**Metabolites in cultures of the low-light Prochlorococcus marinus strain MIT9313**

Prochlorococcus is the smallest and most abundant photosynthetic organism in the oceans. MIT9313 belongs to an early-branching low-light-adapted clade that lives deep in the sunlit layer. Cells were grown in continuous dim blue light in seawater-based medium without added sugar, and cell pellets were profiled by untargeted liquid chromatography-mass spectrometry. The cultures were not axenic, so accompanying heterotrophic bacteria contribute to the material.

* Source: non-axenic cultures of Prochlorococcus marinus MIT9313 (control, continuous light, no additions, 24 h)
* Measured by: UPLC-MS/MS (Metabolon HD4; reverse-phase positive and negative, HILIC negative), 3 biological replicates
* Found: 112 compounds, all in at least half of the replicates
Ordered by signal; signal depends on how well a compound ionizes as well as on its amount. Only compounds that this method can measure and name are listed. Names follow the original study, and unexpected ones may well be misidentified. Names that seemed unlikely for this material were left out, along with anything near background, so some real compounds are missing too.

* Glutamic acid
* Sucrose
* Stearic acid
* Aspartic acid
* Palmitoleic acid
* Myristic acid
* Glutamine
* Succinic acid
* Carotene diol
* Isoleucine
* Leucine
* Phenylalanine
* Alanine
* Arginine
* Asparagine
* Valine
* Proline
* Lysine
* Xanthine
* Methionine
* Glucose
* Threonine
* Citric acid
* Phosphate
* Histidine
* Glycine
* Serine
* Citrulline
* CMP
* Tryptophan
* Malic acid
* Galactosylglycerol (tentative)
* Tyrosine
* Glyceric acid
* 2-Oxoglutaric acid
* Fructose
* 2-Isopropylmalic acid
* Uridine
* Agmatine
* Inosine
* Deoxyuridine
* N-Acetylglucosamine or N-Acetylgalactosamine
* PG 16:0_16:1 (tentative)
* Glycerophosphoglycerol
* Orotic acid
* Guanine
* Protoporphyrin IX
* Thymidine
* Uracil
* AMP
* Ornithine
* Adenine
* Glycerol 3-phosphate
* Fumaric acid
* IMP
* Adenosine
* Deoxyguanosine
* Guanosine
* MG 16:0
* Hypoxanthine
* Pyroglutamic acid
* 5'-Methylthioadenosine
* dUMP
* Methionine sulfoxide
* Deoxycytidine
* 3-Methyl-2-oxobutanoic acid
* Ribose
* Ketoleucine
* Nicotinic acid mononucleotide
* Dihydroxyacetone phosphate
* Diaminopimelic acid
* dCMP
* 3-Methyl-2-oxovaleric acid
* Homoserine or Homoserine lactone
* Nicotinic acid
* dTMP
* Dihydroorotic acid
* Pantothenic acid
* Digalactosylglycerol (tentative)
* Carbamoylaspartic acid
* S-Adenosylmethionine
* GMP
* Cytosine
* 5-Aminolevulinic acid
* Aconitic acid
* dGMP
* beta-Carotene
* Cytidine
* 3-Phosphoglyceric acid
* N2-Acetylornithine
* S-Adenosylhomocysteine
* Nicotinamide
* Thymine
* Argininosuccinic acid
* FAD
* Pseudouridine
* NMN
* NAD+
* Thiamine
* Xanthosine
* UMP
* UDP
* Phosphoenolpyruvic acid
* 4-Hydroxyphenylpyruvic acid
* FMN
* Thiamine monophosphate
* Phenylpyruvic acid
* Heme
* Xanthosine 5'-monophosphate
* Pyridoxal 5'-phosphate
* 2-Hydroxyglutaric acid
* Quinolinic acid

Glutamate leads the list by a wide margin, consistent with its central role in cyanobacterial nitrogen assimilation, and sucrose, a compatible solute made by Prochlorococcus, is second. Free fatty acids, branched-chain amino acids, phenylalanine and glutamine also rank high.